**Jejunum metabolites in cholecystectomized versus sham-operated C57BL/6 mice**

The gallbladder stores bile between meals and releases it after feeding. Removing it (cholecystectomy) lets bile trickle into the intestine continuously, which changes how bile acids cycle between gut and liver. Male and female C57BL/6 mice had either a cholecystectomy or a sham operation and were kept for six weeks on an experimental diet, fed only in the dark phase. Jejunum tissue was then profiled by untargeted positive-mode LC-MS.

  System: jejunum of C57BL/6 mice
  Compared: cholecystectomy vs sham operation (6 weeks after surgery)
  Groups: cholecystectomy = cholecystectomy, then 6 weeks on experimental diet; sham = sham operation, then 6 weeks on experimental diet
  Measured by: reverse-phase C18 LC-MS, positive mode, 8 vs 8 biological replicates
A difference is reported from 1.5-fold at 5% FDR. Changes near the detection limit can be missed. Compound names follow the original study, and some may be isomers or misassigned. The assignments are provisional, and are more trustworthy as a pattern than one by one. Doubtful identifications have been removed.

Of 115 compounds tested, 3 were higher and 3 lower in “cholecystectomy” than in “sham”.

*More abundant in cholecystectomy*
Compound	Fold
Cysteine	4.9×
gamma-Glu-Cys	3×
Pyridoxine	2.1×

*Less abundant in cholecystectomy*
Name	Fold
Biliverdin	5.4×
Corticosterone	3.2×
CAR 12:1	2.5×

Cysteine and gamma-glutamylcysteine, two precursors of glutathione, are higher after cholecystectomy, while the bile pigment biliverdin and corticosterone are lower. Residual bile and diet material on the mucosa can contribute to intestinal tissue measurements, and the groups mixed both sexes, so hormone levels in particular should be read with care.